== Pregnanediol 3-O-glucuronide ==

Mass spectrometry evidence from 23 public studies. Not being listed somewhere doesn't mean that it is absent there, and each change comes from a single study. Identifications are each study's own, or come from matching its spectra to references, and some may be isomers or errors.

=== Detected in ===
* blood plasma (Homo sapiens) | 14 studies
* blood serum (Homo sapiens) | 6 studies
* urine (Homo sapiens) | 4 studies
* colostrum (Homo sapiens) | 1 study

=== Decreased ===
* transplant recipients without GvHD (day 90) vs healthy sibling donors [EDTA blood plasma of adults]: 2.4x (n=31)
* transplant recipients at acute GvHD onset vs healthy sibling donors [EDTA blood plasma of adults]: 3.2x (n=12)
* male vs female participants, mixed healthy and pediatric disease cohort [human blood plasma (EDTA) from a pediatric hospital cohort]: 1.7x (n=79)
* chronic kidney disease vs healthy [human urine]: 5.6x (n=9)